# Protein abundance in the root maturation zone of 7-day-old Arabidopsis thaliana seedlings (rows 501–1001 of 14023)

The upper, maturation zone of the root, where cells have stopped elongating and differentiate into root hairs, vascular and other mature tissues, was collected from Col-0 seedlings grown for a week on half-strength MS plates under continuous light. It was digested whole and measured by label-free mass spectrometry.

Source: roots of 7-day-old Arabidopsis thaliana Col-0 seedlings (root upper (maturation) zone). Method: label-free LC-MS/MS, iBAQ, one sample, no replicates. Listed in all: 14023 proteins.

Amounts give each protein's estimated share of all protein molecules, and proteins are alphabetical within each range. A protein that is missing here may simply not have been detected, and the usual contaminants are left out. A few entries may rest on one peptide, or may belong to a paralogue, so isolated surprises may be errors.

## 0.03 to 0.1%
ATP-citrate synthase alpha chain protein 3 (ACLA-3); ACT domain-containing protein ACR12 (ACR12); Actin-depolymerizing factor 3 (ADF3); Adenosine kinase 2 (ADK2); Alanine aminotransferase 1, mitochondrial (ALAAT1); Aminoaldehyde dehydrogenase ALDH10A8, chloroplastic (ALDH10A8); Aminoaldehyde dehydrogenase ALDH10A9, peroxisomal (ALDH10A9); Delta-1-pyrroline-5-carboxylate dehydrogenase 12A1, mitochondrial (ALDH12A1); Aldehyde dehydrogenase family 2 member B4, mitochondrial (ALDH2B4); Methylmalonate-semialdehyde dehydrogenase [acylating], mitochondrial (ALDH6B2); Aldehyde dehydrogenase family 7 member B4 (ALDH7B4); Thiol protease aleurain (ALEU); (thale cress) hypothetical protein (At1g14960); Germin-like protein subfamily T member 2 (At1g18980); Phospho-2-dehydro-3-deoxyheptonate aldolase (At1g22410); Probable phosphoglucomutase, cytoplasmic 1 (At1g23190); 3-oxoacyl-[acyl-carrier-protein] reductase, chloroplastic (At1g24360); AT1G41830 protein (At1g41830); Pectinesterase, putative (At1g76160); Ubiquitin-fold modifier 1 (At1g77710).
Probable ATP synthase 24 kDa subunit, mitochondrial (At2g21870); Histone H1.2 (At2g30620); AT2G34250 protein (At2g34250); Nucleic acid-binding, OB-fold-like protein (At2g40660); 3-phosphoshikimate 1-carboxyvinyltransferase, chloroplastic (At2g45300); At2g46540/F11C10.23 (At2g46540); Aldose 1-epimerase (At3g17940); (thale cress) hypothetical protein (At3g22850); Major latex protein-like (At3g26460); (thale cress) hypothetical protein (At3g48140); ATP synthase subunit d, mitochondrial (At3g52300); HSR201 like protein (At4g15390); AT4G16450; Uncharacterized protein At4g28440 (At4g28440); Coatomer subunit gamma (At4g34450); NADH dehydrogenase [ubiquinone] iron-sulfur protein 7, mitochondrial (At5g11770); AT5G46890; Pyruvate kinase (At5g63680); ATOZI1; ATP synthase subunit beta, chloroplastic (atpB).
BAG family molecular chaperone regulator 7 (BAG7); Cinnamyl alcohol dehydrogenase 5 (CAD5); Calmodulin-6 (CAM6); Cyclase-associated protein 1 (CAP1); Cathepsin B-like protease 3 (CATHB3); Cytosolic calcium-binding protein 1 (CCaP1); Cytosolic calcium-binding protein 2 (CCaP2); T-complex protein 1 subunit beta (CCT2); T-complex protein 1 subunit gamma (CCT3); Probable chalcone--flavanone isomerase 3 (CHI3); Probable calcium-binding protein CML27 (CML27); Cytochrome c oxidase subunit 2 (COX2); Cytochrome c oxidase subunit 6b-1 (COX6B-1); Caffeoylshikimate esterase (CSE); Citrate synthase 4, mitochondrial (CSY4); Cytochrome B5 isoform D (CYTB5-D); Cytochrome c-1 (CYTC-1); LL-diaminopimelate aminotransferase, chloroplastic (DAP); Glutathione S-transferase DHAR2 (DHAR2); Phospho-2-dehydro-3-deoxyheptonate aldolase 1, chloroplastic (DHS1).
Eukaryotic translation initiation factor 6-2 (EIF6-2); Early nodulin-like protein 15 (ENODL15); Dehydrin ERD10 (ERD10); Expansin-B3 (EXPB3); Naringenin,2-oxoglutarate 3-dioxygenase (F3H); Berberine bridge enzyme-like 22 (FAD-OXR); Bifunctional protein FolD 2 (FOLD2); Glutamate decarboxylase 2 (GAD2); Gibberellin-regulated protein 1 (GASA1); Glycine dehydrogenase (decarboxylating) 1, mitochondrial (GLDP1); Glutamine synthetase cytosolic isozyme 1-1 (GLN1-1); Germin-like protein subfamily 1 member 8 (GLP9); Probable glutathione peroxidase 2 (GPX2); Glutathione S-transferase U13 (GSTU13); Glutathione S-transferase U20 (GSTU20); Heat shock 70 kDa protein 3 (HSP70-3); Hexokinase-1 (HXK1); 3-isopropylmalate dehydrogenase 1, chloroplastic (IMDH1); Dihydrolipoyl dehydrogenase 2, chloroplastic (LPD2); Leucine-rich repeat extensin-like protein 3 (LRX3).
Dihydrolipoyllysine-residue acetyltransferase component 4 of pyruvate dehydrogenase complex, chloroplastic (LTA2); Dihydrolipoyllysine-residue acetyltransferase component 1 of pyruvate dehydrogenase complex, mitochondrial (LTA3); Monodehydroascorbate reductase, chloroplastic/mitochondrial (MDAR5); Peroxisomal fatty acid beta-oxidation multifunctional protein MFP2 (MFP2); Cytochrome b (MT-CYB); Methylenetetrahydrofolate reductase (NADH) 2 (MTHFR2); GDP-mannose 4,6 dehydratase 2 (MUR1); Phosphoethanolamine N-methyltransferase 1 (NMT1); Phosphoethanolamine N-methyltransferase 2 (NMT2); Probable nucleolar protein 5-2 (NOP5-2); NOP56; NAP1-related protein 1 (NRP1); Nuclear transport factor 2A (NTF2A); Outer envelope pore protein 16-3, chloroplastic/mitochondrial (OEP163); Osmotin-like protein OSM34 (OSM34); Prolyl 4-hydroxylase 5 (P4H5); Proteasome subunit alpha type-6-B (PAA2); Polyadenylate-binding protein 4 (PAB4); Polyadenylate-binding protein 8 (PAB8); Proteasome subunit alpha type-4-A (PAC1).
Patellin-2 (PATL2); Proteasome subunit beta type-2-B (PBD2); Proteasome subunit beta type-5-A (PBE1); Pyruvate dehydrogenase E1 component subunit alpha-3, chloroplastic (PDH-E1 ALPHA); Peroxidase 71 (PER71); Pyrophosphate--fructose 6-phosphate 1-phosphotransferase subunit alpha 1 (PFP-ALPHA1); Pyrophosphate--fructose 6-phosphate 1-phosphotransferase subunit alpha 2 (PFP-ALPHA2); Glucose-6-phosphate isomerase 1, chloroplastic (PGI1); Polygalacturonase inhibitor 1 (PGIP1); Phosphoglycerate kinase 1, chloroplastic (PGK1); Peptidyl-prolyl cis-trans isomerase Pin1 (PIN1); Aquaporin PIP2-1 (PIP2-1); Plastidial pyruvate kinase 1, chloroplastic (PKP1); Plastidial pyruvate kinase 2 (PKP2); Phosphomannomutase (PMM); Probable protein phosphatase 2C 20 (PPC3-1.2); Ribose-phosphate pyrophosphokinase 4 (PRS4); Mitochondrial uncoupling protein 1 (PUMP1); Ras-related protein RABH1b (RABH1B); Polyadenylate-binding protein RBP45B (RBP45B).
DEAD-box ATP-dependent RNA helicase 38 (RH38); Large ribosomal subunit protein eL13x (RPL13D); Large ribosomal subunit protein eL18y (RPL18B); Large ribosomal subunit protein eL19z (RPL19B); Large ribosomal subunit protein uL29y (RPL35B); Large ribosomal subunit protein uL6x (RPL9D); 26S proteasome non-ATPase regulatory subunit 4 homolog (RPN10); Dolichyl-diphosphooligosaccharide--protein glycosyltransferase subunit 2 (RPN2); Small ribosomal subunit protein eS10y (RPS10B); Small ribosomal subunit protein uS3z (RPS3A); Small ribosomal subunit protein eS1z (RPS3AA); 26S proteasome regulatory subunit 7 homolog A (RPT1A); 26S proteasome regulatory subunit 6A homolog B (RPT5B); Adenosylhomocysteinase 2 (SAHH2); Small COPII coat GTPase SAR1A (SAR1A); Succinate dehydrogenase subunit 5, mitochondrial (SDH5); Short-chain dehydrogenase reductase 4 (SDR4); S-formylglutathione hydrolase (SFGH); sks4; SOUL-1.
Protein STRICTOSIDINE SYNTHASE-LIKE 8 (SSL8); Protein STRICTOSIDINE SYNTHASE-LIKE 9 (SSL9); Small ubiquitin-related modifier 1 (SUMO1); Synaptotagmin-1 (SYT1); Eukaryotic translation initiation factor 3 subunit B (TIF3B1); Eukaryotic translation initiation factor 3 subunit K (TIF3K1); Probable aquaporin TIP2-2 (TIP2-2); Tripeptidyl-peptidase 2 (TPP2); Threonine synthase 1, chloroplastic (TS1); TUBA3; Ubiquitin-activating enzyme E1 1 (UBA1); Xyloglucan endotransglucosylase/hydrolase protein 4 (XTH4); Alpha-xylosidase 1 (XYL1); ATP synthase protein YMF19 (YMF19).

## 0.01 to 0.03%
4-coumarate--CoA ligase 1 (4CL1); ABC transporter F family member 1 (ABCF1); ABC transporter I family member 20 (ABCI20); Calcium-transporting ATPase 8, plasma membrane-type (ACA8); Acetyl-coenzyme A carboxylase carboxyl transferase subunit beta, chloroplastic (accD); 1-aminocyclopropane-1-carboxylate oxidase 2 (ACO2); Peroxisomal acyl-coenzyme A oxidase 1 (ACX1); Acyl-coenzyme A oxidase 4, peroxisomal (ACX4); Actin-depolymerizing factor 2 (ADF2); Mitochondrial adenine nucleotide transporter ADNT1 (ADNT1); Alpha-galactosidase 3 (AGAL3); Alanine--glyoxylate aminotransferase 2 homolog 1, mitochondrial (AGT2); ATPase 2, plasma membrane-type (AHA2); Peroxisomal fatty acid beta-oxidation multifunctional protein AIM1 (AIM1); Actin-interacting protein 1-2 (AIP1-2); Alanine--tRNA ligase (ALATS).
Aldehyde dehydrogenase family 3 member H1 (ALDH3H1); Succinate-semialdehyde dehydrogenase, mitochondrial (ALDH5F1); THO complex subunit 4A (ALY1); THO complex subunit 4B (ALY2); Ammonium transporter 1 member 3 (AMT1-3); Annexin D2 (ANN2); Aminopeptidase M1 (APM1); ATP sulfurylase 1, chloroplastic (APS1); ATP sulfurylase 4, chloroplastic (APS4); Acireductone dioxygenase 3 (ARD3); NAD(P)-binding Rossmann-fold superfamily protein (At1g01800); Uncharacterized protein (At1g02816); 3-hydroxyisobutyryl-CoA hydrolase-like protein 5 (At1g06550); Lactoylglutathione lyase (At1g08110); Chitinase-like protein (At1g08530); Leucine--tRNA ligase, cytoplasmic (At1g09620).
Nodulin-related protein 2 (At1g13930); Inosine-5'-monophosphate dehydrogenase 2 (At1g16350); T10F20.8 protein (At1g18070); Ketose-bisphosphate aldolase class-II family protein (At1g18270); AT1G20220; Alcohol dehydrogenase-like 2 (At1g22440); Peptidyl-prolyl cis-trans isomerase (At1g26550); (thale cress) hypothetical protein (At1g28680); Glycine--tRNA ligase, mitochondrial 1 (At1g29880); Berberine bridge enzyme-like 8 (At1g30700); Putative DNA-binding protein At1g48610 (At1g48610); Coatomer subunit beta'-2 (At1g52360); Probable histone H2A variant 3 (At1g52740); Probable histone H2AXb (At1g54690); Phosphoglycerate kinase 2, chloroplastic (At1g56190); Coatomer subunit alpha-1 (At1g62020).
ER membrane protein complex subunit 10 (At1g65270); Glutathione S-transferase 3, mitochondrial (At1g65820); (thale cress) hypothetical protein (At1g68300); Isoflavone reductase homolog P3 (At1g75280); Prolyl endopeptidase (At1g76140); NAD(P)-linked oxidoreductase superfamily protein (At2g21250); K Homology domain-containing protein (At2g25970); Uricase (At2g26230); Uncharacterized protein At2g27730, mitochondrial (At2g27730); Pathogenesis-related thaumatin superfamily protein (At2g28790); AT2G30200; At2g32240/F22D22.1 (At2g32240); Alpha/beta-Hydrolases superfamily protein (At2g32520); Expressed protein (At2g33845); Alpha/beta-Hydrolases superfamily protein (At2g36290); Endochitinase At2g43610 (At2g43610).
AT3G07480; Transmembrane emp24 domain-containing protein p24beta2 (At3g07680); AT3G07720; Chaperonin CPN60-like 2, mitochondrial (At3g13860); GDSL esterase/lipase At3g14220 (At3g14220); FAD/NAD(P)-binding oxidoreductase family protein (At3g44190); Nicalin (At3g44330); AT3G53990; Peptidase A1 domain-containing protein (At3g54400); Lipoyl-binding domain-containing protein (At3g56130); Phosphoglycerate mutase family protein (At3g60450); Uncharacterized protein At3g62360 (At3g62360); Isoleucine--tRNA ligase, cytoplasmic (At4g10320); AT4G12520; Methionine--tRNA ligase, cytoplasmic (At4g13780); RNA-binding (RRM/RBD/RNP motifs) family protein (At4g13860).
Uncharacterized protein At4g19880 (At4g19880); Berberine bridge enzyme-like 19 (At4g20830); Enoyl reductase (ER) domain-containing protein (At4g21580); Bet v I/Major latex protein domain-containing protein (At4g23680); Phosphorylase superfamily protein (At4g28940); Acid phosphatase (At4g29270); Alkaline-phosphatase-like family protein (At4g29680); Uncharacterized protein At4g31340 (At4g31340); Uncharacterized protein At4g33360 (At4g33360); N-acyl-aliphatic-L-amino acid amidohydrolase (At4g38220); AT5G08060; Guanosine nucleotide diphosphate dissociation inhibitor At5g09550 (At5g09550); 3-hydroxyacyl-[acyl-carrier-protein] dehydratase (At5g10160); ER membrane protein complex subunit 1 (At5g11560); Leucine-rich repeat-containing N-terminal plant-type domain-containing protein (At5g12940); Uncharacterized GPI-anchored protein At5g19230 (At5g19230).
Glutamate--tRNA ligase, cytoplasmic (At5g26710); Serine--tRNA ligase, cytoplasmic (At5g27470); DUF3700 domain-containing protein (At5g43830); AT5G43960; Eukaryotic translation initiation factor 3 subunit D (At5g44320); (thale cress) hypothetical protein (At5g44720); AT5G60160; AT5G62350; Uncharacterized protein (At5g64250); AT5g66420/K1F13_7 (At5g66420); UDP-D-apiose/UDP-D-xylose synthase 2 (AXS2); 2-Cys peroxiredoxin BAS1, chloroplastic (BAS1); Beta carbonic anhydrase 4 (BCA4); Branched-chain-amino-acid aminotransferase 3, chloroplastic (BCAT3); Acid beta-fructofuranosidase 4, vacuolar (BFRUCT4); Probable beta-D-xylosidase 7 (BXL7).
Biotin carboxylase, chloroplastic (CAC2); Carbamoyl phosphate synthase small chain, chloroplastic (CARA); Carbamoyl phosphate synthase arginine-specific large chain, chloroplastic (CARB); Catalase-3 (CAT3); Cathepsin B-like protease 2 (CATHB2); H/ACA ribonucleoprotein complex subunit 4 (CBF5); T-complex protein 1 subunit alpha (CCT1); T-complex protein 1 subunit zeta 2 (CCT6B); Probable pectin methylesterase CGR2 (CGR2); Cystathionine gamma-synthase 1, chloroplastic (CGS1); Alkaline/neutral invertase CINV1 (CINV1); Clathrin light chain 2 (CLC2); Chaperone protein ClpC1, chloroplastic (CLPC1); Cytochrome c oxidase subunit 5b-1, mitochondrial (COX5B-1); Cytochrome c oxidase subunit 5b-2, mitochondrial (COX5B-2); Calcium-dependent protein kinase 3 (CPK3).
Superoxide dismutase [Cu-Zn] 3 (CSD3); Cold shock protein 2 (CSP2); Probable carboxylesterase 5 (CXE5); Cytochrome c1 1, heme protein, mitochondrial (CYC1-1); Cyclase-like protein 1 (CYCLASE1); Cyclase-like protein 3 (CYCLASE3); Peptidyl-prolyl cis-trans isomerase CYP19-4 (CYP19-4); Cytochrome P450 83B1 (CYP83B1); Cytochrome P450 98A3 (CYP98A3); Cysteine proteinase inhibitor 1 (CYS1); Mannose-1-phosphate guanylyltransferase 1 (CYT1); Diaminopimelate epimerase, chloroplastic (DAPF); Protein DUF642 L-GALACTONO-1,4-LACTONE-RESPONSIVE GENE 1 (DGR1); Dihydroxy-acid dehydratase, chloroplastic (DHAD); Dirigent protein 14 (DIR14); Dirigent protein 16 (DIR16).
DJ-1 protein homolog E (DJ1E); Ubiquitin domain-containing protein DSK2b (DSK2B); Eukaryotic initiation factor 4A-III homolog (EIF4A3); Eukaryotic translation initiation factor 5A-3 (ELF5A-3); Dihydrolipoyllysine-residue acetyltransferase component 5 of pyruvate dehydrogenase complex, chloroplastic (EMB3003); Bifunctional 3-dehydroquinate dehydratase/shikimate dehydrogenase, chloroplastic (EMB3004); Early nodulin-like protein 14 (ENODL14); Early nodulin-like protein 17 (ENODL17); Eukaryotic peptide chain release factor subunit 1-2 (ERF1-2); Protein EXORDIUM-like 4 (EXL4); Expansin-A4 (EXPA4); Fructose-bisphosphate aldolase 4, cytosolic (FBA4); Ferredoxin-3, chloroplastic (FD3); Peptidyl-prolyl cis-trans isomerase FKBP15-2 (FKBP15-2); Fasciclin-like arabinogalactan protein 2 (FLA2); Fasciclin-like arabinogalactan protein 9 (FLA9).
Flavonol synthase/flavanone 3-hydroxylase (FLS1); Probable flavonol synthase 5 (FLS5); Clustered mitochondria protein (FMT); NADH dehydrogenase [ubiquinone] iron-sulfur protein 4, mitochondrial (FRO1); Fumarate hydratase 1, mitochondrial (FUM1); Fumarate hydratase 2 (FUM2); Glucose-6-phosphate 1-dehydrogenase 2, chloroplastic (G6PD2); Gamma carbonic anhydrase 1, mitochondrial (GAMMACA1); Glutamate dehydrogenase 1 (GDH1); Probable glutamyl endopeptidase, chloroplastic (GEP); Gamma-glutamyl peptidase 1 (GGP1); Ferredoxin-dependent glutamate synthase 2, chloroplastic (GLU2); Hydroxyacylglutathione hydrolase cytoplasmic (GLX2-2); Glyoxylate/succinic semialdehyde reductase 1 (GLYR1); Glucose-6-phosphate/phosphate translocator 1, chloroplastic (GPT1); 14-3-3-like protein GF14 chi (GRF1).
14-3-3-like protein GF14 omega (GRF2); 14-3-3-like protein G-BOX factor 14 lambda (GRF6); Guanosine deaminase (GSDA); Glutamate--cysteine ligase, chloroplastic (GSH1); Probable 2-oxoacid dependent dioxygenase (GSL-OH); Glutathione S-transferase F6 (GSTF6); Glutathione S-transferase U8 (GSTU8); Histone deacetylase HDT1 (HDT1); Histone deacetylase HDT3 (HDT3); Hsp70-Hsp90 organizing protein 2 (HOP2); Heat shock 70 kDa protein 17 (HSP70-17); Heat shock protein 90-5, chloroplastic (HSP90-5); Heat shock protein 90-6, mitochondrial (HSP90-6); Aspartate--tRNA ligase 2, cytoplasmic (IBI1); Importin subunit alpha-1 (IMPA1); Aromatic aminotransferase ISS1 (ISS1).
Probable voltage-gated potassium channel subunit beta (KAB1); 3-ketoacyl-CoA thiolase 5, peroxisomal (KAT5); Very-long-chain 3-oxoacyl-CoA reductase 1 (KCR1); Kunitz trypsin inhibitor 1 (KTI1); Kunitz trypsin inhibitor 4 (KTI4); Laccase-7 (LAC7); Leucine aminopeptidase (LKHA4); Leucine-rich repeat extensin-like protein 4 (LRX4); Sm-like protein LSM3B (LSM3B); Methylthioalkylmalate synthase 3, chloroplastic (MAM3); Methionine aminopeptidase 2B (MAP2B); Methionine S-methyltransferase (MMT1); Puromycin-sensitive aminopeptidase (MPA1); Mitochondrial pyruvate carrier 4 (MPC4); Peptide methionine sulfoxide reductase A2 (MRSA2); Membrane steroid-binding protein 1 (MSBP1).
Peptide methionine sulfoxide reductase B5 (MSRB5); NADH dehydrogenase [ubiquinone] iron-sulfur protein 2 (NAD7); NADH dehydrogenase [ubiquinone] iron-sulfur protein 3 (NAD9); Nitrilase 3 (NIT3); Nuclear transport factor 2B (NTF2B); Nucleolin 1 (NUCL1); Cysteine synthase, chloroplastic/chromoplastic (OASB); Cysteine synthase, mitochondrial (OASC); Dolichyl-diphosphooligosaccharide--protein glycosyltransferase subunit 1B (OST1B); Probable dolichyl-diphosphooligosaccharide--protein glycosyltransferase subunit 3B (OST3B); Prolyl 4-hydroxylase 2 (P4H2); Probable prolyl 4-hydroxylase 4 (P4H4); Proteasome subunit alpha type-6-A (PAA1); Proteasome subunit alpha type-7-A (PAD1); Phenylalanine ammonia-lyase 2 (PAL2); Patellin-1 (PATL1).
Patellin-3 (PATL3); Patellin-4 (PATL4); Proteasome subunit beta type-3-A (PBC1); Phosphoenolpyruvate carboxykinase (ATP) 1 (PCK1); Protein disulfide-isomerase 2-3 (PDIL2-3); Pyridoxal 5'-phosphate synthase subunit PDX1.3 (PDX13); Peroxidase 50 (PER50); Peroxidase 7 (PER7); ATP-dependent 6-phosphofructokinase 3 (PFK3); ATP-dependent 6-phosphofructokinase 5, chloroplastic (PFK5); Glucose-6-phosphate isomerase, cytosolic (PGIC); Prohibitin-3, mitochondrial (PHB3); Aquaporin PIP1-1 (PIP1-1); Probable aquaporin PIP1-5 (PIP1-5); Probable aquaporin PIP2-4 (PIP2-4); Patatin-like protein 1 (PLP1).
Malate dehydrogenase 1, peroxisomal (PMDH1); Photosynthetic NDH subunit of lumenal location 5, chloroplastic (PNSL5); Serine/threonine-protein phosphatase PP2A-4 catalytic subunit (PP2A4); Phosphoenolpyruvate carboxylase 3 (PPC3); Proton pump-interactor 1 (PPI1); Pre-mRNA-processing factor 19 homolog 2 (PRP19B); Pinoresinol reductase 2 (PRR2); Peroxiredoxin-2C (PRXIIC); Probable glucan 1,3-alpha-glucosidase (PSL5); Adenylosuccinate synthetase, chloroplastic (PURA); Beta-ureidopropionase (PYD3); Abscisic acid receptor PYR1 (PYR1); Dihydroorotase, mitochondrial (PYR4); Cytochrome b-c1 complex subunit 7-1, mitochondrial (QCR7-1); Cytochrome b-c1 complex subunit 9, mitochondrial (QCR9); Nicotinate-nucleotide pyrophosphorylase [carboxylating], chloroplastic (QPT).
Ras-related protein RABB1c (RABB1C); Ras-related protein RABC1 (RABC1); Ras-related protein RABE1c (RABE1C); Ras-related protein RABG3f (RABG3F); Small ribosomal subunit protein RACK1y (RACK1B); Ubiquitin receptor RAD23d (RAD23D); Ran-binding protein 1 homolog a (RANBP1A); Glycine-rich RNA-binding protein 3, mitochondrial (RBG3); Glycine-rich RNA-binding protein 4, mitochondrial (RBG4); Glycine-rich RNA-binding protein 5, mitochondrial (RBG5); Polyadenylate-binding protein RBP45A (RBP45A); Probable cysteine protease RD19C (RD19C); Probable galactinol--sucrose galactosyltransferase 5 (RFS5); Probable UDP-arabinopyranose mutase 4 (RGP4); Probable UDP-arabinopyranose mutase 5 (RGP5); DEAD-box ATP-dependent RNA helicase 11 (RH11).
Trifunctional UDP-glucose 4,6-dehydratase/UDP-4-keto-6-deoxy-D-glucose 3,5-epimerase/UDP-4-keto-L-rhamnose-reductase RHM1 (RHM1); Trifunctional UDP-glucose 4,6-dehydratase/UDP-4-keto-6-deoxy-D-glucose 3,5-epimerase/UDP-4-keto-L-rhamnose-reductase RHM2 (RHM2); Large ribosomal subunit protein eL19x (RPL19A); Large ribosomal subunit protein eL27x (RPL27C); Large ribosomal subunit protein eL33y (RPL35AC); Large ribosomal subunit protein eL42z/eL42y (RPL36AA); Large ribosomal subunit protein eL8z (RPL7AA); 26S proteasome non-ATPase regulatory subunit 2 homolog A (RPN1A); 26S proteasome non-ATPase regulatory subunit 1 homolog A (RPN2A); Large ribosomal subunit protein P3z (RPP3A); Small ribosomal subunit protein eS12z (RPS12A); Small ribosomal subunit protein eS7y (RPS7B); 26S proteasome regulatory subunit 6B homolog (RPT3); 26S proteasome regulatory subunit 6A homolog A (RPT5A); Serine/arginine-rich splicing factor RSZ22 (RSZ22); Reticulon-like protein B1 (RTNLB1).
Reticulon-like protein B2 (RTNLB2); 3'(2'),5'-bisphosphate nucleotidase 1 (SAL1); Selenium-binding protein 1 (SBP1); Subtilisin-like protease SBT1.4 (SBT1.4); Sterol carrier protein 2 (SCP2); Serine carboxypeptidase-like 49 (SCPL49); Stromal cell-derived factor 2-like protein (SDF2); Sorbitol dehydrogenase (SDH); Short-chain dehydrogenase reductase 3a (SDR3a); Short-chain dehydrogenase/reductase SDRA (SDRA); Protein transport protein SEC13 homolog B (SEC13B); Protein transport protein SEC31 homolog B (SEC31B); Serine hydroxymethyltransferase 1, mitochondrial (SHM1); Serine hydroxymethyltransferase 3, chloroplastic (SHM3); Small nuclear ribonucleoprotein SmD1b (SMD1B); 24-methylenesterol C-methyltransferase 2 (SMT2).
Cytosolic sulfotransferase 16 (SOT16); Cytosolic sulfotransferase 18 (SOT18); Sulfite oxidase (SOX); Serine/arginine-rich-splicing factor SR34 (SR34); Signal recognition particle 19 kDa protein (SRP19); 3-isopropylmalate dehydratase small subunit 1 (SSU1); 3-isopropylmalate dehydratase small subunit 2 (SSU2); Thiosulfate/3-mercaptopyruvate sulfurtransferase 1, mitochondrial (STR1); Asparagine--tRNA ligase, cytoplasmic 1 (SYNC1); Protein TEEBE (TEB); Myrosinase 4 (TGG4); Threonine--tRNA ligase, mitochondrial 1 (THRRS); Eukaryotic translation initiation factor 3 subunit A (TIF3A1); Eukaryotic translation initiation factor 3 subunit C (TIF3C1); Aquaporin TIP4-1 (TIP4-1); Transmembrane 9 superfamily member 12 (TMN12).
Transmembrane 9 superfamily member 9 (TMN9); Mitochondrial import receptor subunit TOM40-1 (TOM40-1); Thioredoxin H2 (TRX2); Thioredoxin H5 (TRX5); Tryptophan synthase alpha chain, chloroplastic (TSA1); Tryptophan synthase beta chain 2, chloroplastic (TSB2); Ribonuclease TUDOR 2 (TSN2); Tubulin beta-5 chain (TUBB5); Ubiquitin-conjugating enzyme E2 2 (UBC2); Oligouridylate-binding protein 1C (UBP1C); Ubiquitin carboxyl-terminal hydrolase 6 (UBP6); Cytochrome b-c1 complex subunit 8-2, mitochondrial (UCRQ-2); UDP-glycosyltransferase 73B4 (UGT73B4); UDP-glycosyltransferase 74B1 (UGT74B1); UDP-glycosyltransferase 74F2 (UGT74F2); UDP-glucuronic acid decarboxylase 2 (UXS2).
UDP-glucuronic acid decarboxylase 3 (UXS3); Vesicle-associated membrane protein 711 (VAMP711); Mitochondrial outer membrane protein porin 4 (VDAC4); 3-oxo-Delta(4,5)-steroid 5-beta-reductase (VEP1); V-type proton ATPase subunit C (VHA-C); V-type proton ATPase subunit c''1 (VHA-c''1); V-type proton ATPase subunit G1 (VHA-G1); Villin-2 (VLN2); Vacuolar protein sorting-associated protein 29 (VPS29); WPP domain-containing protein 2 (WPP2); RNA-binding protein Y14 (Y14).